Metabolites in feces of untreated male C57BL/6J mice

Feces were collected from male C57BL/6J mice that received no antibiotic and served as controls in a study of antibiotic exposure and weight gain. Fecal extracts were profiled by untargeted reversed-phase LC–MS in positive and negative ion modes. Feces contain host-derived compounds, dietary residues and products of gut microbial metabolism.

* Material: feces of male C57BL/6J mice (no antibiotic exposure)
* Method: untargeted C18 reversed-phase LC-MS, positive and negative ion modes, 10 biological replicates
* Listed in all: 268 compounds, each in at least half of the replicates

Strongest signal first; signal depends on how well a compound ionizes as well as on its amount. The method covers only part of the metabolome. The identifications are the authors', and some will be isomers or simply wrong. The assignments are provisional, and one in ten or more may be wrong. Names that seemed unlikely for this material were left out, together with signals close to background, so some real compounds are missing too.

Phenylalanine; Deoxycholic acid; Methionine; Leu-Val; Ile-Ile; Arachidonic acid; 2-Hydroxyisocaproic acid; Ile-Pro; LPC 16:0; Ketoleucine.
Taurocholic acid; LPC 18:2; Thr-Leu; 3-(3-Hydroxyphenyl)propanoic acid; Ursodeoxycholic acid; Xanthine; Soyasapogenol B; 12-Ketolithocholic acid; Thr-Val; Tryptophan.
LPG 18:1; Val-Pro; Phe-Pro; Hypoxanthine; LPC 18:1; Cytosine; LPC 18:0; LPG 16:0; Choline; Glutamic acid.
MG 18:2; Ala-Val; Hyocholic acid; Ile-Gln; Succinic acid; Lysine; MG 16:0; Palmitic acid; EPA; Ursocholic acid.
Urocanic acid; 3-Oxocholic acid; Pantothenic acid; Tyrosine; 13-HODE; Sphingosine; Dihomo-gamma-linolenic acid; Kynurenic acid; Lithocholic acid; Lys-Leu.
LPE 18:2; Ferulic acid; Phe-Val; N-Acetylleucine; Gluconic acid; Deoxycarnitine; Arginine; Glu-Leu; Malic acid; 7-Ketolithocholic acid.
N-Acetyllysine; Leu-Ala; 2-Hydroxy-3-methylbutyric acid; Maltose; LPE 16:0; Ile-Tyr; Nicotinic acid; Ile-Trp; gamma-Glu-Val; Deoxyinosine.
Phe-Gly; 2-Oxobutanoic acid; Glucuronic acid; Thr-Pro; Gly-Val; N-Acetylaspartic acid; Val-Lys; Ser-Val; Leu-Glu; Sphinganine.
Azelaic acid; N-Acetylglutamic acid; Val-Tyr; Val-Val; FA 22:5; LPE P-18:1; Gly-Leu; 12,13-DiHOME; Threonine; Pyroglutamic acid.
Histamine; Palmitoleic acid; Val-Met; Leu-Phe; Glu-Val; Val-Gln; MG 18:1; Ala-Pro; gamma-Glu-Phe; CAR 16:1.
Val-His; Deoxyguanosine; N-Acetylvaline; Phe-Ala; Methionine sulfoxide; CAR 18:2; CAR 18:1; Thr-Phe; LPE P-16:0; 2-Oxoglutaric acid.
Diaminopimelic acid; Lys-Phe; Met-Pro; LPC P-16:0; N6-Acetyllysine; Aspartic acid; Indole-3-carboxaldehyde; gamma-Glu-Ala; Val-Phe; Pro-Val.
Thiamine; Gly-Tyr; Lys-Pro; Pro-Gly; Gly-Pro; Indole; Deoxyuridine; Phenylpyruvic acid; Ser-Pro; LPC O-16:0.
His-Phe; FA 22:4; Glu-Pro; Dihydrocaffeic acid; Carnitine; Riboflavin; Glutarylcarnitine; CAR 12:0; Inosine; 4-Acetamidobutanoic acid.
N-Acetylphenylalanine; Thymidine; Orotic acid; 2-Oxoadipic acid; Muramic acid; His-Pro; 4-Pyridoxic acid; Gln-Thr; Stearic acid; Stearoyl ethanolamide.
CAR 14:0; CAR 16:0; Xanthurenic acid; Suberic acid; Pro-Pro; Dimethylglycine; LPE 18:1; Glu-Tyr; N-Acetyltryptophan; Stachydrine.
N-Acetylmethionine; LPC 18:3; 2-Hydroxyglutaric acid; Spermidine; Thr-Tyr; Trp-Gly; FA 22:6; Val-Asn; N-Acetyltyrosine; Caffeic acid.
Pseudouridine; Histidine; Thr-Trp; Myristic acid; Ornithine; Lumichrome; LPE 14:0; Citric acid; Thr-Thr; Ile-Gly.
3-Hydroxymyristic acid; Uridine; Trehalose; Gly-Met; N-Acetylasparagine; Phe-Phe; 3-Hydroxy-3-methylglutaric acid; Phe-Arg; Tyr-Gln; Thr-Lys.
Protocatechuic acid; 12alpha-Hydroxy-3-oxo-5beta-cholanoic acid; Tyr-Phe; Gly-Gln; CAR 10:0; LPC 15:0; Tyr-Gly; His-Leu; MG 14:0; Equol.
Dihydroferulic acid; LPA 16:0; LPC 17:0; Bilirubin; Carnosine; Thr-Met; CAR 18:0; Thr-Glu; Tyr-Ile; Ala-Ala.
Thr-His; Adenine; Deoxycytidine; Glu-Glu; Mannitol; Dihydrodaidzein; N-Acetylglutamine; Met-Phe; N-Acetylarginine; Ile-Arg.
Enterodiol; LPS 18:0; LPC O-18:0; dTMP; N6,N6,N6-Trimethyllysine; gamma-Glu-Met; Glycerophosphoglycerol; Ser-Phe; Trp-Ser; Heptadecanoic acid.
Pheophorbide A; Thr-Arg; Ser-Tyr; Tyr-Trp; Taurodeoxycholic acid; Met-Leu; Ser-Met; 4-Guanidinobutanoic acid; Xylitol; CAR 8:0.
MG 16:1; FA 18:1; 3-Hydroxydodecanoic acid; Glycerophosphoinositol; Galacturonic acid; Ser-Gly; Lys-Lys; LPE 16:1; Ser-Ala; Cadaverine.
Protoporphyrin IX; Guanosine; Lys-Gly; Lys-Val; LPE 17:0; Gly-His; Glutaminylglutamic acid; Glycerophosphocholine; dCMP; Lys-Tyr.
Lys-Ser; dAMP; gamma-Glu-Gly; 5'-Methylthioadenosine; LPA 18:2; Indoxyl sulfate; Biotin; Xanthosine.

Phenylalanine ranks highest, and many short dipeptides are detected, consistent with protein breakdown in the gut. Bile acids are prominent, including the microbially formed secondary bile acid deoxycholic acid, as well as ursodeoxycholic acid, 12-ketolithocholic acid and taurocholic acid. Plant-derived compounds such as soyasapogenol B and ferulic acid likely come from the chow, and equol is formed by gut bacteria from soy daidzein.